## PC O-40:6

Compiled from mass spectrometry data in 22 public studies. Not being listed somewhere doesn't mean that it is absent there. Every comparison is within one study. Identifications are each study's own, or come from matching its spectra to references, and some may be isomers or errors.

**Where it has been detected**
* blood plasma (Homo sapiens)  5 studies
* heart (Mus musculus)  4 studies
* blood serum (Homo sapiens)  3 studies
* peripheral blood mononuclear cells (Homo sapiens)  1 study
* neuroblastoma PDX-derived organoid cells (Homo sapiens)  1 study
* esophageal squamous cell carcinoma cells (Homo sapiens)  1 study
* blood plasma (Macaca fascicularis with Plasmodium knowlesi)  1 study
* bone marrow plasma (Macaca fascicularis with Plasmodium knowlesi)  1 study
* blood plasma (Macaca mulatta with Plasmodium knowlesi)  1 study
* gastrocnemius muscle (Mus musculus)  1 study
* testis (Mus musculus)  1 study
* alveolar macrophages (Mus musculus)  1 study
* ovary (Mytilus edulis)  1 study
* testis (Mytilus edulis)  1 study
* blood plasma (Rattus norvegicus)  1 study

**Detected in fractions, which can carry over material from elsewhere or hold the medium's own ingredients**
* bone marrow, blood plasma (Macaca mulatta with Plasmodium knowlesi)  1 study

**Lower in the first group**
* four weeks of swimming exercise vs sedentary [heart tissue of C57BL/6J mice]: 1.6-fold (n=5)